# PE P-16:0_18:2

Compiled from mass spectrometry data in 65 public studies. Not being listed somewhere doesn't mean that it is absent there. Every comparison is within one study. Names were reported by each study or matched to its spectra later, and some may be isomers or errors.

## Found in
- blood plasma (Homo sapiens): 11 studies
- liver (Mus musculus): 4 studies
- blood serum (Homo sapiens): 3 studies
- blood serum (Mus musculus): 3 studies
- heart (Mus musculus): 3 studies
- HCT116 cells (Homo sapiens): 2 studies
- breast milk (Homo sapiens): 2 studies
- milk (Bos taurus): 1 study
- lung (Canis lupus familiaris): 1 study
- lung (Canis lupus familiaris with Toxocara canis): 1 study
- blood serum (Gallus gallus): 1 study
- iPSC-derived brain organoids (Homo sapiens): 1 study
- colorectal tumor (Homo sapiens): 1 study
- HEC-1-B cells (Homo sapiens): 1 study
- skin fibroblasts (Homo sapiens): 1 study
- 786-O xenograft tumor (Homo sapiens with Mus musculus): 1 study
- glioma cells (Homo sapiens): 1 study
- breast (Homo sapiens): 1 study
- bronchial epithelial lining fluid (Homo sapiens): 1 study
- sputum (Homo sapiens): 1 study
- Ramos cells (Homo sapiens): 1 study
- saliva (Homo sapiens): 1 study
- urine (Homo sapiens): 1 study
- gingiva (Homo sapiens): 1 study
- meningioma (Homo sapiens): 1 study
- OVCAR-8 cells (Homo sapiens): 1 study
- PANC-1 cells (Homo sapiens): 1 study
- SW1990 cells (Homo sapiens): 1 study
- breast cancer cell lines (Homo sapiens): 1 study
- gastrocnemius muscle (Mus musculus): 1 study
- EO771 cells (Mus musculus): 1 study
- skin wound (Mus musculus): 1 study
- spleen B cells (Mus musculus): 1 study
- skin (Mus musculus): 1 study
- colon (Mus musculus): 1 study
- C2C12 cells (Mus musculus): 1 study
- blood plasma (Mus musculus): 1 study
- lens (Mus musculus): 1 study
- lens fiber cells (Mus musculus): 1 study
- epididymal white adipose tissue (Mus musculus): 1 study
- skeletal muscle (Mus musculus): 1 study
- visceral white adipose tissue (Mus musculus): 1 study
- embryonic stem cells (Mus musculus): 1 study
- kidney (Mus musculus): 1 study
- cerebral cortex (Mus musculus): 1 study
- hippocampus (Mus musculus): 1 study
- left ventricle (Papio anubis): 1 study
- cecal content (Rattus norvegicus): 1 study
- biceps femoris muscle (Sus scrofa): 1 study
- backfat (Sus scrofa): 1 study
- heart (Sus scrofa): 1 study
- liver (Sus scrofa): 1 study

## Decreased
- transplant recipients at acute GvHD onset vs healthy sibling donors [EDTA blood plasma of adults]: 1.8x (n=12)
- acute GVHD onset vs no GVHD (day 90), allogeneic stem cell transplant recipients [human EDTA blood plasma from adults in HLA-identical sibling stem cell transplant pairs]: 2.5x (n=26)
- transplant recipients without GVHD (day 90) vs healthy sibling donors [human EDTA blood plasma from adults in HLA-identical sibling stem cell transplant pairs]: 1.5x (n=30)
- transplant recipients at acute GVHD onset vs healthy sibling donors [human EDTA blood plasma from adults in HLA-identical sibling stem cell transplant pairs]: 4.1x (n=26)
- intratracheal LPS (8 h) vs saline [serum of male C57BL/6 mice]: 1.9x (n=5)
- fatal vs asymptomatic COVID-19 [serum of adult COVID-19 patients without major comorbidities]: 2.3x (n=16)
- pre-IBD (high-fat diet plus antibiotics) vs healthy control [colon tissue of mice]: 2x (n=6)
- high-fat diet vs standard diet, wild type [epididymal white adipose tissue of adult male C57BL/6J mice]: 1.7x (n=5)
- high-fat diet vs normal control chow [kidneys of 8-month-old female C57BL/6J mice]: 1.9x (n=3)
- high-fat diet vs control diet [liver of male ICR mice]: 1.5x (n=6)
- grade II (atypical) vs grade I (benign) meningioma [human meningioma tumour tissue]: 1.6x (n=16)
- high-fat diet vs standard diet, wild type [visceral white adipose tissue of adult male C57BL/6J mice]: 2.2x (n=5)